**Small molecules in blood plasma of young adult humans, HILIC LC-MS positive mode**

Heparinized venous blood from healthy young adults was separated by a gentle low-speed spin. The plasma was quenched in cold methanol, filtered to remove proteins, and analysed by hydrophilic-interaction chromatography with high-resolution mass spectrometry in positive ion mode. Compounds were identified mostly against authentic standards, and some by MS/MS spectra.

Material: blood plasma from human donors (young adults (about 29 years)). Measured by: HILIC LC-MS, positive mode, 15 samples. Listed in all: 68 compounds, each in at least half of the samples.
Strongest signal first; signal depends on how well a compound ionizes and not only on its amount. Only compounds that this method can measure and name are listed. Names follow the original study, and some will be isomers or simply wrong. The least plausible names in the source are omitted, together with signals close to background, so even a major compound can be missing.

| Metabolite | Found in |
| --- | --- |
| Carnitine | 15/15 |
| Phenylalanine | 15/15 |
| Arginine | 15/15 |
| CAR 2:0 | 15/15 |
| Tryptophan | 15/15 |
| Caffeine | 15/15 |
| CAR 10:0 | 15/15 |
| Stachydrine | 15/15 |
| Citrulline | 15/15 |
| Tyrosine | 15/15 |
| Histidine | 15/15 |
| Glycerophosphocholine | 15/15 |
| CAR 8:0 | 15/15 |
| 3-Methylhistidine | 15/15 |
| Creatine | 15/15 |
| Glucosamine | 15/15 |
| CAR 4:0 | 15/15 |
| CAR 3:0 | 15/15 |
| CAR 12:0 | 15/15 |
| Adenosine | 15/15 |
| CDP-choline | 15/15 |
| Trimethyllysine | 15/15 |
| CAR 5:0 | 15/15 |
| ATP | 15/15 |
| Betaine | 15/15 |
| Methyllysine | 15/15 |
| Hippuric acid | 15/15 |
| Hypaphorine | 15/15 |
| CAR 6:0 | 15/15 |
| Kynurenine | 15/15 |
| Ergothioneine | 15/15 |
| Pantothenic acid | 15/15 |
| Dimethyllysine | 15/15 |
| 1-Methyladenosine | 15/15 |
| N-Acetylglucosamine | 15/15 |
| ADP | 15/15 |
| N-Acetylcarnosine | 15/15 |
| 3-Carboxypropyl trimethylammonium | 15/15 |
| Adenine | 15/15 |
| Cytidine | 15/15 |
| AMP | 15/15 |
| Glutathione disulfide | 15/15 |
| Dimethylguanosine | 15/15 |
| NAD+ | 15/15 |
| Phosphocreatine | 15/15 |
| N-Acetylarginine | 15/15 |
| N-Acetylornithine | 15/15 |
| CDP-ethanolamine | 15/15 |
| Nicotinamide | 15/15 |
| 1-Methylguanosine | 15/15 |
| GTP | 15/15 |
| N6-Acetyllysine | 15/15 |
| N-Acetylglutamic acid | 15/15 |
| GDP-glucose | 15/15 |
| CAR 14:0 | 15/15 |
| N2-Acetyllysine | 15/15 |
| N-Acetylleucine | 15/15 |
| S-Methylergothioneine | 15/15 |
| Argininosuccinic acid | 15/15 |
| CTP | 15/15 |
| 4-Guanidinobutanoic acid | 15/15 |
| S-Adenosylmethionine | 15/15 |
| Carnosine | 15/15 |
| UDP | 15/15 |
| Hercynine | 15/15 |
| Ophthalmic acid | 13/15 |
| IMP | 13/15 |
| S-Adenosylhomocysteine | 8/15 |

Carnitine, acetylcarnitine and a series of short- and medium-chain acylcarnitines are prominent, together with the essential amino acids phenylalanine and tryptophan and the urea-cycle intermediates arginine and citrulline. Caffeine, stachydrine, hypaphorine, ergothioneine and hippuric acid come from diet or gut microbes, so their levels vary with what each person eats. Nucleotides such as ATP and NAD+ are mainly intracellular, and their signals may partly reflect carryover from blood cells.